# Lipid species detected in mouse gastrocnemius muscle by reversed-phase LC-MS in negative ion mode

Gastrocnemius muscle was taken from adult male mice, either controls or animals lacking Pex5 specifically in skeletal muscle, and lipids were extracted from the freeze-dried tissue for untargeted lipidomics. Pex5 is the receptor that imports most matrix proteins into peroxisomes, so its loss disables the organelle. Peroxisomes carry out the first steps of ether lipid (plasmalogen) synthesis and the breakdown of very-long-chain fatty acids. Lipids were annotated at the sum-composition level, giving total carbons and double bonds but not individual chains.

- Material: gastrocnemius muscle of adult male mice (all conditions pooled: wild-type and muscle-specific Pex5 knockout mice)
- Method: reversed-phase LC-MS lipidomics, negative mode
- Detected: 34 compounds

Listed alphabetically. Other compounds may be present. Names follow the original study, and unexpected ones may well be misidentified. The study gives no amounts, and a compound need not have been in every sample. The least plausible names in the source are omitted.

LPE 16:0; LPE 16:1; LPE 18:0; LPE 18:1; LPE 18:2; LPE 20:4; LPE 22:5; LPE 22:6; LPE P-16:0; LPE P-18:0; LPE P-18:1; PE P-34:0; PE P-34:1; PE P-34:2; PE P-36:1; PE P-36:2; PE P-36:3; PE P-36:4; PE P-36:5; PE P-38:2; PE P-38:3; PE P-38:4; PE P-38:5; PE P-38:6; PE P-40:4; PE P-40:5; PE P-40:6; PE P-40:7.
PS 34:1; PS 36:1; PS 38:4; PS 38:6; PS 40:5; PS 40:6.

Ethanolamine plasmalogens (PE P- species and their lyso forms) make up much of the list, many carrying highly unsaturated totals such as 38:6 and 40:6. These ether lipids depend on peroxisomes for their synthesis. Because annotation is by accurate mass and retention time at sum composition, the distinction between plasmalogen (P-) and alkyl ether forms rests on those criteria rather than on fragment spectra.